Metabolites in seed versus pericarp of ripe yellow Capsicum annuum fruits

Seeds and the fruit wall (pericarp) were dissected from pepper fruits picked at full ripeness, when the peel had turned completely yellow. Each tissue was freeze-dried, extracted in aqueous methanol–acetonitrile and profiled by untargeted reverse-phase LC-MS, with compounds named by matching to spectral libraries. Capsaicinoids are the pungent amide alkaloids of peppers, made in the placenta to which the seeds are attached.

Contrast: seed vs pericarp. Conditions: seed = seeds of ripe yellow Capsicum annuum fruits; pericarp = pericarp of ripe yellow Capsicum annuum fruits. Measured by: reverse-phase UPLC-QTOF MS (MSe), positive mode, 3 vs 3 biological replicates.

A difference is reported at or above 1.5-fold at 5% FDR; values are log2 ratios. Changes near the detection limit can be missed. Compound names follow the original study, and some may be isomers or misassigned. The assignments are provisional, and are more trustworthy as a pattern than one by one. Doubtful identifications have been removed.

Of 31 compounds compared, 14 were higher and 8 lower in “seed” than in “pericarp”.

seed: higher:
molecule,log2 fold change,replicates agreeing,q
LPC 18:1,+4.9,3/3,1e-05
LPC 18:2,+4.6,3/3,4e-05
LPC 16:0,+3.9,3/3,3e-05
Biotin,+3.3,3/3,0.009
N-cis-Feruloyltyramine,+3.1,3/3,0.004
"9,10,13-TriHOME",+3.0,3/3,0.0003
Homodihydrocapsaicin,+1.9,3/3,0.01
LPE 16:0,+1.6,3/3,0.002
Phe-Ile,+1.5,3/3,0.002
Dihydrocapsaicin,+1.4,3/3,0.008
Nordihydrocapsaicin,+1.2,3/3,0.02
Pipecolic acid,+1.2,3/3,0.002
LPE 18:0,+0.9,3/3,0.01
Apigenin,+0.8,3/3,0.01

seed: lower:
name,log2 fold change,replicates agreeing,q
MG 18:3,-5.4,3/3,1e-05
LPE 18:3,-5.3,3/3,0.002
Astragalin,-4.9,3/3,0.003
Abscisic acid,-3.0,3/3,0.01
Leu-Leu,-2.3,3/3,0.0002
Ala-Leu,-1.8,3/3,0.003
MGDG 18:3_18:3,-1.7,3/3,0.0002
Arginine,-1.5,3/3,0.04

Seeds are richer in lysophosphatidylcholines (LPC 18:1, 18:2 and 16:0) and carry more of the capsaicinoids homodihydrocapsaicin, dihydrocapsaicin and nordihydrocapsaicin, which may partly come from contact with the placenta. Linolenic-acid lipids, such as MG 18:3, LPE 18:3 and the plastid galactolipid MGDG 18:3_18:3, are lower in seed, as are the flavonol glycoside astragalin and abscisic acid. Names come from untargeted library matching and should be treated as putative.